# Serum metabolites of non-responder versus responder mice in a gastrointestinal cancer immunotherapy model (positive-ion LC-MS)

The mice belong to a model used to confirm links between gut microbes, metabolites and resistance to anti-PD-1/PD-L1 therapy in MSI-H/dMMR gastrointestinal cancer. The groups are labelled non-responder and responder, and the study description does not detail how the mice were assigned to them. Serum metabolites were measured by untargeted LC-MS in positive ion mode.

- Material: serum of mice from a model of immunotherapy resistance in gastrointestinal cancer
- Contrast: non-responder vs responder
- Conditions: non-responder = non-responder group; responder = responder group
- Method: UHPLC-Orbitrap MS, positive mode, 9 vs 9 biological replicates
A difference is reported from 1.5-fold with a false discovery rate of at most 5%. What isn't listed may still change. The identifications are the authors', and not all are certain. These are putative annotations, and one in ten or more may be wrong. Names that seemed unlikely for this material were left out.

Of 131 compounds tested, 2 were higher and 2 lower in “non-responder” than in “responder”.

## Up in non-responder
- Taurocholic acid | 3.4-fold, 9/9 agree
- PE 38:5 | 2-fold, 9/9 agree

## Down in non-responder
- LPC 20:0 | 1.6-fold, 9/9 agree
- AMP | 1.6-fold, 8/9 agree

Few compounds differ between the groups. Taurocholic acid, a taurine-conjugated primary bile acid, is higher in non-responders. AMP, which is lower in non-responders, is a labile nucleotide whose serum level can be affected by sample handling.